## Metabolites in the hindgut of Yellow River carp challenged with Aeromonas hydrophila, positive-ion HILIC

Yellow River carp (Cyprinus carpio haematopterus) on a basal control diet were challenged with Aeromonas hydrophila, a bacterial pathogen that causes septicaemia and gut inflammation in freshwater fish. Hindgut tissue was then sampled and profiled by untargeted HILIC LC-MS/MS in positive-ion mode. The study tests whether feeding emodin, a plant anthraquinone used as an immunostimulant, alters the gut's metabolic and immune response to infection.

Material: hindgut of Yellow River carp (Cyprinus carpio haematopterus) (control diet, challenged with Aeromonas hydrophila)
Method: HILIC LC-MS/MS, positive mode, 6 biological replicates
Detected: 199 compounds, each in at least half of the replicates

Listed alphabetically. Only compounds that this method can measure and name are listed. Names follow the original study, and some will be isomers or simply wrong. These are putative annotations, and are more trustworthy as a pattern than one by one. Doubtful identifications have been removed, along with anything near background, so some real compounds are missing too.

1-Methylguanine
1-Methylguanosine
4-Guanidinobutanoic acid
5'-Methylthioadenosine
Acetylcholine
ADMA
Ala-Arg
Ala-Gln
Ala-Lys
Ala-Pro
AMP
Arg-Ala
Arg-Glu
Arg-Gly
Arg-Leu
Arg-Phe
Arg-Pro
Arginine
Asn-Arg
Asn-Ile
Asn-Lys
Asn-Pro
Asp-Ala
Asp-Arg
Asp-Gln
Asp-Gly
Asp-Lys
Aspartic acid
CAR 10:1
CAR 12:0
CAR 14:2
CAR 16:0
CAR 16:1
CAR 18:1
CAR 18:2
CAR 2:0
CAR 3:0
CAR 4:0
CAR 5:0
CAR 6:0
CAR 8:0
Carnitine
Cer 18:1;O2/16:0
Citrulline
Creatine
Cystine
Cytidine
Deoxyadenosine
gamma-Glu-Gln
gamma-Linolenic acid
Gln-Gln
Gln-Leu
Gln-Lys
Gln-Phe
Gln-Pro
Gln-Thr
Gln-Trp
Glu-Ala
Glu-Pro
Glu-Trp
Glu-Val
Glutarylcarnitine
Gly-Lys
Gly-Pro
Gly-Ser
Gly-Thr
Gly-Trp
Glycerophosphocholine
Glycerophosphoinositol
Glycine
HexCer 18:1;O2/16:0
His-Ala
His-Asn
His-Glu
His-Ile
His-Lys
His-Phe
His-Pro
His-Trp
Ile-Glu
Ile-Pro
Ile-Thr
Leu-Ala
Leu-Gly
Leu-Ile
Leu-Met
Leu-Ser
Leu-Tyr
LPA 18:2
LPC 16:0
LPC 18:1
LPC 18:2
LPC 20:3
LPC 20:4
LPC O-16:0
LPC O-18:0
LPC P-16:0
LPE 14:0
LPE 18:0
LPE 22:4
LPI 18:0
LPI 18:1
LPS 18:0
Lys-Ala
Lys-Asp
Lys-Gly
Lys-Ile
Lys-Leu
Lys-Met
Lys-Phe
Lys-Pro
Lys-Thr
Lys-Val
Maltose
Met-Gln
Met-Met
Methionine sulfoxide
MG 18:2
N-Acetylarginine
N-Acetylasparagine
N-Acetylputrescine
N6,N6,N6-Trimethyllysine
N6-Acetyllysine
N6-Methyllysine
NAE 18:1
NAE 18:2
Nicotinamide
Nicotinic acid
PC 14:0_16:0
PC 16:0_16:0
PC 16:0_18:1
PC 16:0_18:2
PC 16:0_20:5
PC 16:0_22:6
PC 18:0_20:4
PC 18:1
PC 22:6_22:6
PC 40:5
PC O-16:0/18:1
PC O-16:0/20:4
PC O-16:0/22:6
PC O-18:1_20:4
PC O-18:1_22:6
PC P-16:0_18:1
PC P-18:0/18:1
PE 18:0_18:2
Phe-Asp
Phe-Pro
Phenylalanine
Phosphocholine
Pro-Ala
Pro-Arg
Pro-Gln
Pro-Hyp
Pro-Met
Pro-Pro
Pro-Ser
Pro-Val
Proline
Pyridoxine
Ser-Arg
Ser-Gln
Ser-Met
Ser-Phe
Ser-Ser
Ser-Thr
Ser-Val
Serine
SM 18:1;O2/18:0
SM 18:1;O2/18:1
SM 18:1;O2/24:1
Sphinganine
Thr-Ala
Thr-Arg
Thr-Asp
Thr-Glu
Thr-Phe
Threonine
Trigonelline
Trp-Leu
Trp-Phe
Trp-Pro
Trp-Thr
Tryptophan
Tyr-Glu
Tyr-Gly
Tyr-Pro
Tyr-Thr
Tyr-Val
Tyramine
Tyrosine
Uridine
Urocanic acid
Val-Arg
Val-Glu
Val-Gly
Val-Pro
Val-Ser
Valine

Phosphatidylcholines carrying EPA or DHA chains are among the lipids detected, alongside ether-linked and plasmalogen PCs, sphingomyelins and lysophosphatidylcholines. Acylcarnitines from acetylcarnitine to C18 species were detected, together with N-acylethanolamines (NAE 18:1, NAE 18:2). Diet-derived compounds such as trigonelline and maltose may also contribute, possibly from residual intestinal contents.